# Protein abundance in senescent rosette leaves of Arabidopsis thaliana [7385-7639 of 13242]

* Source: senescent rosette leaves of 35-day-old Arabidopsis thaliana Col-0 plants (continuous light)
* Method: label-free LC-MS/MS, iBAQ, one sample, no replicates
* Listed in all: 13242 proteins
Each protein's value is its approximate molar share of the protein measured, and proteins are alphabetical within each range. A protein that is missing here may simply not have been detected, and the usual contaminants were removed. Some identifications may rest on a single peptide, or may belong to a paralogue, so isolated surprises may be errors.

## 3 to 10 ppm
ABCA1 (ABC transporter A family member 1); ABCA2 (ABC transporter A family member 2); ADC2 (Arginine decarboxylase 2); ADF5 (Actin-depolymerizing factor 5); ADT5 (Arogenate dehydratase 5, chloroplastic); AGP30 (Non-classical arabinogalactan protein 30); AHL9 (AT-hook motif nuclear-localized protein 9); AL2 (PHD finger protein ALFIN-LIKE 2); ALMT5 (Aluminum-activated malate transporter 5); ANN3 (Annexin D3); ANN4 (Annexin D4); ARAC10 (Rac-like GTP-binding protein ARAC10); ARI7 (Probable E3 ubiquitin-protein ligase ARI7); ARID6 (AT-rich interactive domain-containing protein 6); ARPC1A (Actin-related protein 2/3 complex subunit 1A); ARR1 (Two-component response regulator ARR1); ASHR2 (Histone-lysine N-methyltransferase ASHR2); ASK10 (Shaggy-related protein kinase kappa); At1g03100 (Pentatricopeptide repeat-containing protein At1g03100, mitochondrial); At1g03440 (Leucine-rich repeat (LRR) family protein); At1g04650 (Uncharacterized protein); At1g04830 (Ypt/Rab-GAP domain of gyp1p superfamily protein); At1g05070 (At1g05070/T7A14_6); At1g05910 (ATPase family AAA domain-containing protein At1g05910); At1g06510 (Uncharacterized protein); At1g10140 (At1g10140); At1g11390 (Protein kinase superfamily protein); At1g13730 (At1g13730).
At1g16445 (tRNA (mnm(5)s(2)U34)-methyltransferase, chloroplastic); At1g23220 (Dynein light chain); At1g25420 (Uncharacterized protein At1g25420); At1g29120 (DUF676 domain-containing protein); At1g29320 (At1g29320); At1g33811 (GDSL esterase/lipase At1g33811); At1g51550 (F-box/kelch-repeat protein At1g51550); At1g51580 ((thale cress) hypothetical protein); At1g53645 (Uncharacterized protein At1g53645); At1g60770 (Large ribosomal subunit protein mL101 (rPPR4)); At1g64840 (F-box/kelch-repeat protein At1g64840); At1g67325 (RanBP2-type zinc finger protein At1g67325); At1g72090 (Threonylcarbamoyladenosine tRNA methylthiotransferase); At1g73200 (SMP-LTD domain-containing protein); At1g73820 (RNA polymerase II subunit A C-terminal domain phosphatase SSU72); At1g75290 (NAD(P)-binding Rossmann-fold superfamily protein); At2g01460 (P-loop containing nucleoside triphosphate hydrolases superfamily protein); At2g05260 ((thale cress) hypothetical protein); At2g14045 (At2g14045); At2g16900 (Expressed protein); At2g18900 (Uncharacterized protein At2g18900); At2g19270 (AT2G19270 protein); At2g26600 (glucan endo-1,3-beta-D-glucosidase); At2g28360 (SIT4 phosphatase-associated family protein); At2g29590 (Acyl-coenzyme A thioesterase 13); At2g36410 (Expressed protein); At2g38680 (5'-nucleotidase); At2g42320 (Uncharacterized protein At2g42320).
At2g42975 ((thale cress) hypothetical protein); At2g45260 (Myosin-4 protein (DUF641)); At2g48020 (Sugar transporter ERD6-like 7); At3g03040 (F-box protein At3g03040); At3g05520 (F-actin-capping protein subunit alpha); At3g11530 (Vacuolar protein sorting 55 (VPS55) family protein); At3g13940 (DNA binding / DNA-directed RNA polymerase); At3g15450 (Aluminum induced protein with YGL and LRDR motifs); At3g17380 (TRAF-like family protein); At3g17460 (Uncharacterized protein); At3g21290 ((thale cress) hypothetical protein); At3g22530 (SHSP domain-containing protein); At3g25120 (At2g45250); At3g26580 ((thale cress) hypothetical protein); At3g27700 (Zinc finger CCCH domain-containing protein 41); At3g45630 (Uncharacterized protein); At3g47940 ((thale cress) hypothetical protein); At3g49000 (DNA-directed RNA polymerase III subunit RPC3); At3g51090 (Coiled-coil 90B-like protein (DUF1640)); At3g52120 (SURP and G-patch domain-containing protein 1-like protein); At3g54130 (Ataxin-3 homolog); At3g54350 ((thale cress) hypothetical protein); At3g55240 (Uncharacterized protein At3g55240); At3g55960 ((thale cress) hypothetical protein); AT3G56010; AT3G56750; At3g58640 (non-specific serine/threonine protein kinase); At3g58760 (Integrin-linked protein kinase family).
At3g61210 ((thale cress) hypothetical protein); At3g61520 (Pentatricopeptide repeat-containing protein At3g61520, mitochondrial); At3g62080 (Uncharacterized protein At3g62080); At4g01140 (At4g01140); At4g01790 (At4g01790); At4g01990 (Pentatricopeptide repeat-containing protein At4g01990, mitochondrial); At4g09580 (Uncharacterized membrane protein At4g09580); At4g13220 (AT4G13220 protein); AT4G15820; At4g17270 (Putative MO25-like protein At4g17270); At4g17550 (Putative glycerol-3-phosphate transporter 4); At4g17790 (Uncharacterized protein At4g17790); At4g22740 (Glycine-rich protein); At4g23360 (Neprosin PEP catalytic domain-containing protein); At4g24880 (Snurportin-1); At4g26310 (Elongation factor P (EF-P) family protein); At4g32870 (At4g32870); At4g35140 (Transducin/WD40 repeat-like superfamily protein); At5g06360 (Ribosome biogenesis protein NSA2 homolog); At5g07800 (Flavin-containing monooxygenase FMO GS-OX-like 9); At5g10900 (Serine/threonine-protein phosphatase 7 inactive homolog); At5g15980 (Small ribosomal subunit protein mS81 (rPPR8)); At5g17570 (TatD related DNase); AT5G17900; At5g27220 (Frigida-like protein); At5g37590 (Tetratricopeptide repeat (TPR)-like superfamily protein); AT5G41960; At5g44660 (Uncharacterized protein).
At5g45920 (GDSL esterase/lipase At5g45920); At5g48130 (BTB/POZ domain-containing protein At5g48130); At5g49710 (At5g49710); AT5G50340; At5g54830 (Cytochrome b561, DM13 and DOMON domain-containing protein At5g54830); At5g65860 (Protein arginine N-methyltransferase 2); At5g66830 (Putative F-box protein At5g66830); ATG8D (Autophagy-related protein 8d); ATILP1; ATR3 (NADPH-dependent diflavin oxidoreductase 1); AUG4 (AUGMIN subunit 4); BLH3 (BEL1-like homeodomain protein 3); BOP1 (Ribosome biogenesis protein BOP1 homolog); BSH (Chromatin structure-remodeling complex protein BSH); BSL3 (Serine/threonine-protein phosphatase BSL3); CAN2 (Staphylococcal-like nuclease CAN2); CAX3 (Vacuolar cation/proton exchanger 3); CERK (Ceramide kinase); CIP111 (Calmodulin-interacting protein 111); CKL5 (Casein kinase 1-like protein 5); CLH2 (Chlorophyllase-2); CLPX3 (CLP protease regulatory subunit CLPX3, mitochondrial); COBL8 (COBRA-like protein 8); CPK23 (Calcium-dependent protein kinase 23); CPL2 (RNA polymerase II C-terminal domain phosphatase-like 2); CTL2 (Chitinase-like protein 2); CTR1 (Serine/threonine-protein kinase CTR1); CYP71B36 (Cytochrome P450 71B36).
CYP72A7; DGK1 (Diacylglycerol kinase 1); DPB (Transcription factor-like protein DPB); DTX19 (Protein DETOXIFICATION 19); DTX29 (Protein DETOXIFICATION 29); DTX46 (Protein DETOXIFICATION 46, chloroplastic); EDA2 (Probable serine protease EDA2); EDA30 (Protein EMBRYO SAC DEVELOPMENT ARREST 30); EIF3B-2; EX2 (Protein EXECUTER 2, chloroplastic); FKBP17-1 (Peptidyl-prolyl cis-trans isomerase FKBP17-1, chloroplastic); FKGP (Bifunctional fucokinase/GDP-fucose pyrophosphorylase); FOLB1 (Dihydroneopterin aldolase 1); FTB (Protein farnesyltransferase subunit beta); GATC (Glutamyl-tRNA(Gln) amidotransferase subunit C, chloroplastic/mitochondrial); GFS12 (Protein GFS12); GIP1L (GBF-interacting protein 1-like); GR1 (Protein gamma response 1); GSTF11 (Glutathione S-transferase F11); GULLO5 (L-gulonolactone oxidase 5); GULLO6 (Probable L-gulonolactone oxidase 6); HAG1 (Histone acetyltransferase GCN5); HPTG1 (Hydroxyproline O-galactosyltransferase HPGT1); ICU11 (2-oxoglutarate and iron-dependent oxygenase domain-containing protein ICU11); IDD5 (Protein indeterminate-domain 5, chloroplastic); IF3-2 (Translation initiation factor IF3-2, chloroplastic); ILP1 (Transcriptional repressor ILP1); IMP1A (Mitochondrial ATP-independent inner membrane protease subunit 1a).
INT1 (Inositol transporter 1); IOS1 (LRR receptor-like serine/threonine-protein kinase IOS1); ITN1 (Ankyrin repeat-containing protein ITN1); IYO (Transcriptional elongation regulator MINIYO); LAC7 (Laccase-7); LCB2b (Long chain base biosynthesis protein 2b); LDL1 (Lysine-specific histone demethylase 1 homolog 1); LPPD (Lipid phosphate phosphatase delta); LUL2 (Probable E3 ubiquitin-protein ligase LUL2); LUT2 (Lycopene epsilon cyclase, chloroplastic); MAP65-6 (65-kDa microtubule-associated protein 6); MBD1 (Methyl-CpG-binding domain-containing protein 1); MED16 (Mediator of RNA polymerase II transcription subunit 16); MED26C (Probable mediator of RNA polymerase II transcription subunit 26c); MED6 (Mediator of RNA polymerase II transcription subunit 6); MTA (N(6)-adenosine-methyltransferase MT-A70-like); NAC029 (NAC transcription factor 29); NAP1 (Protein NAP1); NBS1 (Nibrin homolog); NERD (Zinc finger CCCH domain-containing protein 19); NFXL1 (NF-X1-type zinc finger protein NFXL1); NPF5.14 (Protein NRT1/ PTR FAMILY 5.14); NPR2 (Regulatory protein NPR2); NRPA2 (DNA-directed RNA polymerase I subunit 2); OBE2 (Protein OBERON 2); OSCA1 (Hyperosmolality-gated Ca2+ permeable channel 1.1); OSCA2.4 (Hyperosmolality-gated Ca2+ permeable channel 2.4); P23-2 (Co-chaperone protein p23-2).
PBL1 (Probable serine/threonine-protein kinase PBL1); PBP2 (PYK10-binding protein 2); PER19 (Peroxidase 19); PEX6 (Peroxisomal ATPase PEX6); PGM (Phosphoglycerate mutase-like protein); PGPP1 (Phosphatidylglycerophosphate phosphatase 1, chloroplastic/mitochondrial); PIL1 (Transcription factor PIL1); PLPZETA2 (Phospholipase D zeta 2); PPA1 (Soluble inorganic pyrophosphatase 1); PREP2 (Presequence protease 2, chloroplastic/mitochondrial); PRS2 (Ribose-phosphate pyrophosphokinase 2, chloroplastic); PTAC3; PUMP2 (Mitochondrial uncoupling protein 2); RABA4D (Ras-related protein RABA4d); RABE1D (Ras-related protein RABE1d); RBL (Protein RBL); RD22 (BURP domain protein RD22); REM1.4 (Remorin 1.4); RLP42 (Receptor-like protein 42); RPK2 (LRR receptor-like serine/threonine-protein kinase RPK2); RPS16-2 (Small ribosomal subunit protein bS16m/bS16c); RPS17C (Small ribosomal subunit protein eS17x); RSA1 (Protein SHORT ROOT IN SALT MEDIUM 1); SBT1.5 (Subtilisin-like protease SBT1.5); SCL1 (Scarecrow-like protein 1); SCL15 (Scarecrow-like protein 15); SDH2-3 (Succinate dehydrogenase [ubiquinone] iron-sulfur subunit 3, mitochondrial); SDP1 (Triacylglycerol lipase SDP1).
SERK4 (Somatic embryogenesis receptor kinase 4); SFH8 (Phosphatidylinositol/phosphatidylcholine transfer protein SFH8); SIA1 (Sialyltransferase-like protein 1); SLAC1 (Guard cell S-type anion channel SLAC1); SMO2-2 (Methylsterol monooxygenase 2-2); SMXL2 (Protein SMAX1-LIKE 2); SPI (Protein SPIRRIG); SUC4 (Sucrose transport protein SUC4); SVP (MADS-box protein SVP); TADA (tRNA(adenine(34)) deaminase, chloroplastic); TGH (G patch domain-containing protein TGH); TIM21 (Probable mitochondrial import inner membrane translocase subunit TIM21); TIP2-3 (Aquaporin TIP2-3); TMN6 (Transmembrane 9 superfamily member 6); TON2 (Probable serine/threonine-protein phosphatase 2A regulatory subunit B'' subunit TON2); TRM32 (Protein TRM32); TTL3 (Inactive TPR repeat-containing thioredoxin TTL3); UBC25 (Probable ubiquitin-conjugating enzyme E2 25); UNE12 (Transcription factor UNE12); UPS5 (Ureide permease 5); UTR2 (UDP-galactose/UDP-glucose transporter 2); VAMP722 (Vesicle-associated membrane protein 722); VAR3 (Zinc finger protein VAR3, chloroplastic); VPS25 (Vacuolar protein sorting-associated protein 25); VSR2 (Vacuolar-sorting receptor 2); WDR12 (Ribosome biogenesis protein WDR12 homolog); WSD6 (Wax ester synthase/diacylglycerol acyltransferase 6); XRCC1 (DNA-repair protein XRCC1).
XTH10 (Probable xyloglucan endotransglucosylase/hydrolase protein 10); YSL3 (Metal-nicotianamine transporter YSL3); YY1 (Zinc finger transcription factor YY1).